**Polar metabolites in fission yeast at 0.03% glucose compared with standard 2% glucose**

Schizosaccharomyces pombe was grown in EMM2 minimal medium with 0.03% (1.7 mM) glucose and compared with cells in the standard 2% (111 mM). This concentration lies at the lower edge of the narrow range in which cells switch from division to quiescence. Polar metabolites were measured by HILIC LC-MS in negative ion mode.

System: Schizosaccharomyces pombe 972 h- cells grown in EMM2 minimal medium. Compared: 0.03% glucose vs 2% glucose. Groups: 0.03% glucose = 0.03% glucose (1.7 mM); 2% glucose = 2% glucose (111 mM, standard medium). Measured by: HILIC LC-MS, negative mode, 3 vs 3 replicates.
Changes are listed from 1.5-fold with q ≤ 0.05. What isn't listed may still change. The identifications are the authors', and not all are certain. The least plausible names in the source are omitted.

Of 18 compounds tested, 3 were higher and 9 lower in “0.03% glucose” than in “2% glucose”.

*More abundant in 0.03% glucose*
{"name": "Trehalose", "fold": "330x"}
{"name": "Glutathione disulfide", "fold": "3.7x"}
{"name": "CTP", "fold": "2.3x"}

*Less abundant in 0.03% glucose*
{"molecule": "Fructose 1,6-bisphosphate", "fold": "79x"}
{"molecule": "Fructose 6-phosphate", "fold": "6.6x"}
{"molecule": "Glycerophosphoinositol", "fold": "3.3x"}
{"molecule": "Inosine", "fold": "3.2x"}
{"molecule": "Glycerophosphoethanolamine", "fold": "2.9x"}
{"molecule": "Glucose 6-phosphate", "fold": "1.9x"}
{"molecule": "Glutathione", "fold": "1.8x"}
{"molecule": "Xanthosine", "fold": "1.7x"}
{"molecule": "UDP-glucose", "fold": "1.6x"}

The strongest change is a rise of over 300-fold in trehalose, the storage and stress-protective disaccharide. Fructose 1,6-bisphosphate drops 79-fold. Oxidized glutathione increases while the reduced form decreases slightly, so the glutathione pool is shifted toward its oxidized state.